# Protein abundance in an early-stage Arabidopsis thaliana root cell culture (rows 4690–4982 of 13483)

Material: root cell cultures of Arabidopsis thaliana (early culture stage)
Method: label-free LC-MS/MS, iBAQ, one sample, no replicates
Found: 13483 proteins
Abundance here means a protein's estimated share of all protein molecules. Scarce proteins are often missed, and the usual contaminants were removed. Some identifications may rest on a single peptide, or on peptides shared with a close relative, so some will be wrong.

| gene | protein | share (ppm) |
| --- | --- | --- |
| AT3G56750 |  | 20 |
| At4g30990 | ARM repeat superfamily protein | 20 |
| At4g00560 | NAD(P)-binding Rossmann-fold superfamily protein | 20 |
| At3g18230 | Uncharacterized protein At3g18230 | 20 |
| At5g53330 | (thale cress) hypothetical protein | 20 |
| RD21C | Probable cysteine protease RD21C | 20 |
| BCHC2 | BEACH domain-containing protein C2 | 20 |
| ATG18A | Autophagy-related protein 18a | 20 |
| At5g60840 | Uncharacterized protein | 20 |
| GN | ARF guanine-nucleotide exchange factor GNOM | 20 |
| At1g36990 | C-jun-amino-terminal kinase-interacting protein | 20 |
| DCP2 | mRNA-decapping enzyme subunit 2 | 20 |
| CCR4-6 | Carbon catabolite repressor protein 4 homolog 6 | 20 |
| rps14 | Small ribosomal subunit protein uS14c | 20 |
| SGPP | Haloacid dehalogenase-like hydrolase domain-containing protein Sgpp | 20 |
| VPS2.1 | Vacuolar protein sorting-associated protein 2 homolog 1 | 20 |
| XRN4 | 5'-3' exoribonuclease 4 | 20 |
| At5g53860 | Uncharacterized protein At5g53860 | 20 |
| At2g44580 | Zinc ion binding protein | 20 |
| SEC23E | Protein transport protein SEC23 E | 20 |
| CIP4.1 |  | 20 |
| AT1G07135 |  | 20 |
| PLP3B | Thioredoxin domain-containing protein PLP3B | 20 |
| At1g15790 | F7H2.13 protein | 20 |
| At2g23940 | Transmembrane protein | 20 |
| At4g37020 | Uncharacterized protein | 20 |
| At1g35220 | FAM91 carboxy-terminus protein | 20 |
| At1g26750 | Small ribosomal subunit protein mS23 | 20 |
| ACA10 | Calcium-transporting ATPase 10, plasma membrane-type | 20 |
| AT1G45231 |  | 20 |
| At5g58190 | YTH domain-containing family protein | 20 |
| At1g09920 | TRAF-type domain-containing protein | 20 |
| FH | Frataxin, mitochondrial | 20 |
| FLA1 | Fasciclin-like arabinogalactan protein 1 | 20 |
| At3g03570 | (thale cress) hypothetical protein | 20 |
| UDP-GALT1 | UDP-galactose transporter 1 | 20 |
| NERD | Zinc finger CCCH domain-containing protein 19 | 20 |
| CDS5 | Phosphatidate cytidylyltransferase 5, chloroplastic | 20 |
| GAUT8 | Galacturonosyltransferase 8 | 20 |
| At3g58530 | F-box protein At3g58530 | 20 |
| FAD3 | Acyl-lipid omega-3 desaturase (cytochrome b5), endoplasmic reticulum | 20 |
| TOPP7 | Serine/threonine-protein phosphatase PP1 isozyme 7 | 20 |
| SKL2 | Probable inactive shikimate kinase like 2, chloroplastic | 20 |
| SCD1 | DENN domain and WD repeat-containing protein SCD1 | 20 |
| At1g65560 | Zinc-binding dehydrogenase family protein | 20 |
| HPD | 4-hydroxyphenylpyruvate dioxygenase | 20 |
| TGD1 | Protein TRIGALACTOSYLDIACYLGLYCEROL 1, chloroplastic | 20 |
| At3g44620 | acid phosphatase | 20 |
| At1g43560 | Thioredoxin Y2, chloroplastic | 20 |
| GRIK1 | Serine/threonine-protein kinase GRIK1 | 20 |
| At1g50575 | (thale cress) hypothetical protein | 20 |
| At5g16950 | Uncharacterized protein | 20 |
| EER5 | Enhanced ethylene response protein 5 | 20 |
| NAGS1 | Probable amino-acid acetyltransferase NAGS1, chloroplastic | 20 |
| At5g13470 | Uncharacterized protein | 20 |
| M3KE1 | MAP3K epsilon protein kinase 1 | 20 |
| At2g46080 | (thale cress) hypothetical protein | 20 |
| CAF1-10 | Probable CCR4-associated factor 1 homolog 10 | 20 |
| LCV2 | Protein LIKE COV 2 | 20 |
| FPS2 | Farnesyl pyrophosphate synthase 2 | 20 |
| CPN60A2 | Chaperonin 60 subunit alpha 2, chloroplastic | 20 |
| NAT3 | Nucleobase-ascorbate transporter 3 | 20 |
| VPS32.2 | Vacuolar protein sorting-associated protein 32 homolog 2 | 20 |
| RTNLB6 | Reticulon-like protein B6 | 20 |
| DEGP1 | Protease Do-like 1, chloroplastic | 20 |
| BIM2 | Transcription factor BIM2 | 20 |
| ARID5 | AT-rich interactive domain-containing protein 5 | 20 |
| At1g19450 | Sugar transporter ERD6-like 4 | 20 |
| At1g48950 | Uncharacterized protein | 20 |
| At3g07180 | GPI transamidase component PIG-S-like protein | 20 |
| At3g03940 | Putative casein kinase | 20 |
| At3g56820 | AT3g56820/T8M16_150 | 20 |
| MED25 | Mediator of RNA polymerase II transcription subunit 25 | 20 |
| At1g34570 | Essential protein Yae1, N-terminal | 20 |
| At1g53345 | DHHA1 domain protein | 20 |
| At5g58410 | E3 ubiquitin-protein ligase listerin | 20 |
| SCL5 | Scarecrow-like protein 5 | 20 |
| RABG3D | Ras-related protein RABG3d | 19 |
| At2g25100 | Ribonuclease H2 subunit A | 19 |
| At1g04900 | Protein arginine methyltransferase NDUFAF7 | 19 |
| At5g18800 | NADH dehydrogenase [ubiquinone] 1 alpha subcomplex subunit 8-B | 19 |
| At1g61960 | Mitochondrial transcription termination factor family protein | 19 |
| PP2A2 | Serine/threonine-protein phosphatase PP2A-2 catalytic subunit | 19 |
| At2g01220 | Uncharacterized protein At2g01220 | 19 |
| CDS2 | Phosphatidate cytidylyltransferase 2 | 19 |
| ADC2 | Arginine decarboxylase 2 | 19 |
| BAK1 | BRASSINOSTEROID INSENSITIVE 1-associated receptor kinase 1 | 19 |
| At3g47200 | UPF0481 protein At3g47200 | 19 |
| CID11 | Polyadenylate-binding protein-interacting protein 11 | 19 |
| At5g12220 | Uncharacterized protein At5g12220 | 19 |
| PAP29 | Probable inactive purple acid phosphatase 29 | 19 |
| NAA20 | N-terminal acetyltransferase B complex catalytic subunit NAA20 | 19 |
| ATEXO70D2 |  | 19 |
| RCCR | Red chlorophyll catabolite reductase, chloroplastic | 19 |
| TGD3 | Protein TRIGALACTOSYLDIACYLGLYCEROL 3, chloroplastic | 19 |
| SPPA | Serine protease SPPA, chloroplastic | 19 |
| FSD2 | Superoxide dismutase [Fe] 2, chloroplastic | 19 |
| At2g02730 | (thale cress) hypothetical protein | 19 |
| CLPF | Clp protease adapter protein ClpF, chloroplastic | 19 |
| CAMTA6 | Calmodulin-binding transcription activator 6 | 19 |
| HAM1 | Histone acetyltransferase of the MYST family 1 | 19 |
| CM2 | Chorismate mutase 2 | 19 |
| AAA1 | Katanin p60 ATPase-containing subunit A1 | 19 |
| At3g51130 | PHAF1 protein At3g51130 | 19 |
| At1g58060 | DExH-box ATP-dependent RNA helicase DExH7, chloroplastic | 19 |
| At5g55670 | (thale cress) hypothetical protein | 19 |
| APE1L | DNA-(apurinic or apyrimidinic site) endonuclease | 19 |
| AT5G18790 |  | 19 |
| PTB | Polypyrimidine tract-binding protein homolog 1 | 19 |
| DRP1B | Phragmoplastin DRP1B | 19 |
| POL2A | DNA polymerase epsilon catalytic subunit A | 19 |
| At2g14110 | Haloacid dehalogenase-like hydrolase (HAD) superfamily protein | 19 |
| APY1 | Apyrase 1 | 19 |
| KELP | RNA polymerase II transcriptional coactivator KELP | 19 |
| At2g34840 | Coatomer subunit epsilon-2 | 19 |
| THE1 | Receptor-like protein kinase THESEUS 1 | 19 |
| At1g08125 | S-adenosyl-L-methionine-dependent methyltransferases superfamily protein | 19 |
| At3g03340 | Uncharacterized protein At3g03340 | 19 |
| MAPR4 | Membrane-associated progesterone-binding protein 4 | 19 |
| At3g58030 | E3 ubiquitin-protein ligase RMA | 19 |
| CYCT1-5 | Cyclin-T1-5 | 19 |
| At3g16230 | AT3G16230 protein | 19 |
| At3g15080 | RNA exonuclease 4 | 19 |
| At1g21630 | Calcium-binding EF hand family protein | 19 |
| At5g46620 | (thale cress) hypothetical protein | 19 |
| At2g04865 | Protein MAIN-LIKE 2 | 19 |
| At4g24880 | Snurportin-1 | 19 |
| AT5G06260 |  | 19 |
| At3g03560 | Uncharacterized protein | 19 |
| At5g53540 | AAA+ ATPase domain-containing protein | 19 |
| At2g16630 | Uncharacterized protein At2g16630 | 19 |
| NFXL1 | NF-X1-type zinc finger protein NFXL1 | 19 |
| At5g16730 | WEB family protein At5g16730, chloroplastic | 19 |
| JAR1 | Jasmonoyl--L-amino acid synthetase JAR1 | 19 |
| DPB2 | DNA polymerase epsilon subunit B | 19 |
| EX2 | Protein EXECUTER 2, chloroplastic | 19 |
| UPM1 | S-adenosyl-L-methionine-dependent uroporphyrinogen III methyltransferase, chloroplastic | 19 |
| At1g06260 | Cysteine proteinases superfamily protein | 19 |
| At2g47370 | Calcium-dependent phosphotriesterase superfamily protein | 19 |
| At2g36410 | Expressed protein | 19 |
| At3g51980 | Nucleotide exchange factor Fes1 domain-containing protein | 19 |
| At3g58800 | (thale cress) hypothetical protein | 19 |
| PSD | Exportin-T | 19 |
| At1g64490 | (thale cress) hypothetical protein | 19 |
| SUA | SUPPRESSOR OF ABI3-5 | 19 |
| At5g14140 | (thale cress) hypothetical protein | 19 |
| VPS34 | Phosphatidylinositol 3-kinase VPS34 | 19 |
| SIRB | Sirohydrochlorin ferrochelatase, chloroplastic | 19 |
| AT1G14130 |  | 19 |
| CKL12 | Casein kinase 1-like protein 12 | 19 |
| POP1 | Ribonucleases P/MRP protein subunit POP1 | 19 |
| At2g25620 | Probable protein phosphatase 2C 22 | 19 |
| FER2 | Ferritin-2, chloroplastic | 19 |
| At5g65250 | Transmembrane protein | 19 |
| LRR1 | Leucine-rich repeat protein 1 | 19 |
| At1g28580 | GDSL esterase/lipase At1g28580 | 19 |
| At1g24610 | (thale cress) hypothetical protein | 19 |
| ARP2 | Large ribosomal subunit protein uL3y | 19 |
| At3g61180 | RING-type E3 ubiquitin transferase | 19 |
| At3g21000 | Gag-Pol-related retrotransposon family protein | 19 |
| At5g39900 | Translation factor GUF1 homolog, mitochondrial | 19 |
| AT3G13670 |  | 19 |
| At5g62950 | DNA-directed RNA polymerase III subunit RPC9 | 19 |
| PHT2-1 | Inorganic phosphate transporter 2-1, chloroplastic | 19 |
| At5g64830 | Programmed cell death protein 2 C-terminal domain-containing protein | 19 |
| DPMS1 | Dolichol-phosphate mannosyltransferase subunit 1 | 19 |
| PER22 | Peroxidase 22 | 19 |
| PGPS1 | CDP-diacylglycerol--glycerol-3-phosphate 3-phosphatidyltransferase 1, chloroplastic/mitochondrial | 19 |
| At5g08440 | Transmembrane protein | 19 |
| At3g19900 | AT3G19900 protein | 19 |
| SQD2 | Sulfoquinovosyl transferase SQD2 | 19 |
| At3g49725 | GTP-binding protein At3g49725, chloroplastic | 19 |
| KIN5D | Kinesin-like protein KIN-5D | 19 |
| MED9 | Mediator of RNA polymerase II transcription subunit 9 | 19 |
| At5g66090 | Cell wall integrity/stress response component | 19 |
| CASP | Protein CASP | 19 |
| AT4G39040 |  | 19 |
| GH3.5 | Indole-3-acetic acid-amido synthetase GH3.5 | 19 |
| TAF15 | Transcription initiation factor TFIID subunit 15 | 19 |
| At3g47590 | Alpha/beta-Hydrolases superfamily protein | 19 |
| At2g31350 | Hydroxyacylglutathione hydrolase 2, mitochondrial | 19 |
| AT5G58210 |  | 19 |
| AT5G10200 |  | 19 |
| TOL4 | TOM1-like protein 4 | 19 |
| At1g32410 | Vacuolar protein sorting-associated protein 55 homolog | 19 |
| ABCD1 | ABC transporter D family member 1 | 19 |
| HUB1 | E3 ubiquitin-protein ligase BRE1-like 1 | 19 |
| At3g24040 | Glycosyltransferase | 19 |
| At4g13130 | Cysteine/Histidine-rich C1 domain family protein | 19 |
| SPS1 | Sucrose-phosphate synthase 1 | 19 |
| At2g42770 | Expressed protein | 19 |
| At4g27020 | AT4g27020/F10M23_360 | 19 |
| BTAF1 | TATA-binding protein-associated factor BTAF1 | 19 |
| RPA1E | Replication protein A 70 kDa DNA-binding subunit E | 19 |
| At2g15240 | At2g15240/F15A23.2 | 19 |
| At3g46100 | Histidine--tRNA ligase, chloroplastic/mitochondrial | 19 |
| SIN2 | Short integuments 2, mitochondrial | 19 |
| ATG5 | Autophagy protein 5 | 19 |
| VPS11 | Vacuolar protein-sorting-associated protein 11 homolog | 19 |
| At2g34050 | ATP synthase mitochondrial F1 complex assembly factor 1 | 19 |
| CCB1 | Protein COFACTOR ASSEMBLY OF COMPLEX C SUBUNIT B CCB1, chloroplastic | 19 |
| At5g02590 | Tetratricopeptide repeat (TPR)-like superfamily protein | 18 |
| XXT5 | Probable xyloglucan 6-xylosyltransferase 5 | 18 |
| CDKD-2 | Cyclin-dependent kinase D-2 | 18 |
| MSRB2 | Peptide methionine sulfoxide reductase B2, chloroplastic | 18 |
| At1g18090 | Exonuclease 1 | 18 |
| emb1379 |  | 18 |
| CRK38 | Cysteine-rich receptor-like protein kinase 38 | 18 |
| ASHR1 | Histone-lysine N-methyltransferase ASHR1 | 18 |
| TOM2A | Tobamovirus multiplication protein 2A | 18 |
| At1g18180 | 3-oxo-5-alpha-steroid 4-dehydrogenase (DUF1295) | 18 |
| KMS1 | Vacuole membrane protein KMS1 | 18 |
| CSU2 | Protein COP1 SUPPRESSOR 2 | 18 |
| SIS3 | E3 ubiquitin-protein ligase SIS3 | 18 |
| At2g23820 | 5'-deoxynucleotidase | 18 |
| GSNAP | Gamma-soluble NSF attachment protein | 18 |
| RH31 | DEAD-box ATP-dependent RNA helicase 31 | 18 |
| ORC5 | Origin of replication complex subunit 5 | 18 |
| AGD3 | ADP-ribosylation factor GTPase-activating protein AGD3 | 18 |
| AKR4C11 | Aldo-keto reductase family 4 member C11 | 18 |
| PEX1 | Peroxisomal ATPase PEX1 | 18 |
| At4g02530 | Thylakoid lumenal 16.5 kDa protein, chloroplastic | 18 |
| AT5G05060 |  | 18 |
| VIR | Protein virilizer homolog | 18 |
| At4g12070 | Uncharacterized protein At4g12070/F16J13_140 | 18 |
| DTX14 | Protein DETOXIFICATION 14 | 18 |
| At5g23590 | (thale cress) hypothetical protein | 18 |
| At4g08940 | At4g08940 | 18 |
| AT3G54200 |  | 18 |
| HHO2 | Transcription factor HHO2 | 18 |
| AT3G44850 |  | 18 |
| FHIT | Bifunctional bis(5'-adenosyl)-triphosphatase/adenylylsulfatase FHIT | 18 |
| MES14 | Putative methylesterase 14, chloroplastic | 18 |
| PIP2-2 | Aquaporin PIP2-2 | 18 |
| BZIP30 | bZIP transcription factor 30 | 18 |
| LPPG | Lipid phosphate phosphatase gamma | 18 |
| At5g04710 | aspartyl aminopeptidase | 18 |
| RICE2 | Protein RISC-INTERACTING CLEARING 3'-5' EXORIBONUCLEASE 2 | 18 |
| At5g03370 | acylphosphatase | 18 |
| ADA2B | Transcriptional adapter ADA2b | 18 |
| NHL10 | NDR1/HIN1-like protein 10 | 18 |
| RGLG2 | E3 ubiquitin-protein ligase RGLG2 | 18 |
| AUG3 | AUGMIN subunit 3 | 18 |
| SPPL2 | Signal peptide peptidase-like 2 | 18 |
| sks17 |  | 18 |
| VAC14 | Protein VAC14 homolog | 18 |
| AT3G10630 | Glycosyltransferase | 18 |
| MMS19 | MMS19 nucleotide excision repair protein homolog | 18 |
| At2g02170 | Remorin family protein | 18 |
| ERF113 | Ethylene-responsive transcription factor ERF113 | 18 |
| UBA1A | UBP1-associated proteins 1A | 18 |
| FAS4 | ATP-dependent RNA helicase DEAH13 | 18 |
| PYL1 | Abscisic acid receptor PYL1 | 18 |
| At3g05500 | REF/SRPP-like protein At3g05500 | 18 |
| LCY1 | Lycopene beta cyclase, chloroplastic | 18 |
| YSL6 | Probable metal-nicotianamine transporter YSL6 | 18 |
| At3g57360 | (thale cress) hypothetical protein | 18 |
| At5g07800 | Flavin-containing monooxygenase FMO GS-OX-like 9 | 18 |
| RPL35C | Large ribosomal subunit protein uL29x | 18 |
| PDPK1 | 3-phosphoinositide-dependent protein kinase 1 | 18 |
| At4g10730 | Uncharacterized protein AT4g10730 | 18 |
| ASY2 | Meiosis-specific protein ASY2 | 18 |
| PRP40C | Pre-mRNA-processing protein 40C | 18 |
| At3g05480 | RAD9 | 18 |
| NPQ6 |  | 18 |
| PRL2 | Protein pleiotropic regulator PRL2 | 18 |
| ARID4 | AT-rich interactive domain-containing protein 4 | 18 |
| ETFQO | Electron transfer flavoprotein-ubiquinone oxidoreductase, mitochondrial | 18 |
| At1g09900 | Pentatricopeptide repeat-containing protein At1g09900 | 18 |
| At1g04555 | Transmembrane protein | 18 |
| At4g01590 | DNA-directed RNA polymerase III subunit | 18 |
| TFCC | Tubulin-folding cofactor C | 18 |
| At5g65950 | Uncharacterized protein At5g65950 | 18 |
| VPS54 | Vacuolar protein sorting-associated protein 54, chloroplastic | 18 |
| At4g03200 | Uncharacterized protein At4g03200 | 18 |
| KIN13A | Kinesin-like protein KIN-13A | 18 |
| MFDX1 | Adrenodoxin-like protein 1, mitochondrial | 18 |
| At3g15810 | Protein LURP-one-related 12 | 18 |
| At4g14310 | KIN14B-interacting protein At4g14310 | 18 |
| At2g39725 | (thale cress) hypothetical protein | 18 |
| GRDP1 | Glycine-rich domain-containing protein 1 | 18 |
| AFPH2 | AFP homolog 2 | 18 |
| MED7A | Mediator of RNA polymerase II transcription subunit 7a | 18 |
| At3g11530 | Vacuolar protein sorting 55 (VPS55) family protein | 18 |
| SK2 | Shikimate kinase 2, chloroplastic | 18 |
| SH3P1 | SH3 domain-containing protein 1 | 18 |
| TIO | Serine/threonine-protein kinase TIO | 18 |
| At5g10630 | Uncharacterized protein At5g10630 | 18 |
| BRI1 | Protein BRASSINOSTEROID INSENSITIVE 1 | 18 |
| At1g22440 | Alcohol dehydrogenase-like 2 | 18 |
| ATL41 | E3 ubiquitin-protein ligase ATL41 | 18 |
| SEC3A | Exocyst complex component SEC3A | 18 |
| At1g09800 | tRNA pseudouridine synthase | 18 |